9-Decenoic acid

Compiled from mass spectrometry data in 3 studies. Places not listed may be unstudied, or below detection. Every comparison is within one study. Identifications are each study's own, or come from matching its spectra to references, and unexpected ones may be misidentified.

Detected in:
* blood serum (Homo sapiens)	1 study
* blood plasma (Homo sapiens)	1 study
* wine (Vitis vinifera with Saccharomyces cerevisiae with Torulaspora delbrueckii with Lachancea thermotolerans with Pichia kluyveri with Metschnikowia pulcherrima with Starmerella bacillaris with Kazachstania aerobia)	1 study